**Tremulacin**

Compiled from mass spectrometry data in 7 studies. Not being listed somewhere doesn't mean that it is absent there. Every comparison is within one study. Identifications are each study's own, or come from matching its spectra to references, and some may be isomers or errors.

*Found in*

• leaf (Populus nigra with Cladosporium cladosporioides)	1 study
• phloem (Populus tremula)	1 study
• cambium (Populus tremula)	1 study
• expanding xylem (Populus tremula)	1 study
• mature xylem (Populus tremula)	1 study
• xylem fibers (Populus tremula)	1 study
• xylem ray cells (Populus tremula)	1 study
• root (Populus tremula × Populus tremuloides)	1 study
• root (Populus trichocarpa)	1 study
• bark (Salix integra)	1 study
• bark (Salix miyabeana)	1 study
• leaf (Salix songarica)	1 study
• bark (Salix × jiangsuensis)	1 study

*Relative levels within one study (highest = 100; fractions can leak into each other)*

• Populus tremula: phloem 100, cambium 27, expanding xylem 7, mature xylem 6
• Populus tremula: phloem 100, cambium 11, expanding xylem 2, mature xylem 1

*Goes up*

• Wusu vs Shihezi origin — leaves of Salix songarica — 6× (n=3)
• 0.4 mM vs 2.0 mM nitrate — xylem sap of greenhouse-grown Populus × canescens clone INRA 717-1B4 plants — 2.5× (n=5)

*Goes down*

• prolonged 150 mM NaCl vs water, prr7-5 RNAi line — roots of potted hybrid aspen (Populus tremula × P. tremuloides) plants — 5× (n=4)
• prolonged 300 mM mannitol vs water, prr7-5 RNAi line — roots of potted hybrid aspen (Populus tremula × P. tremuloides) plants — 5.1× (n=4)
• nitrate vs ammonium, both at 8.0 mM — xylem sap of greenhouse-grown Populus × canescens clone INRA 717-1B4 plants — 2.1× (n=6)
• 8.0 mM vs 2.0 mM nitrate — xylem sap of greenhouse-grown Populus × canescens clone INRA 717-1B4 plants — 2× (n=6)

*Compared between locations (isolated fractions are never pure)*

• expanding xylem vs cambium — Populus tremula — 2.8× lower (n=5)
• mature xylem vs expanding xylem — Populus tremula — 12× lower (n=5)
• phloem vs cambium — Populus tremula — 10× higher (n=5)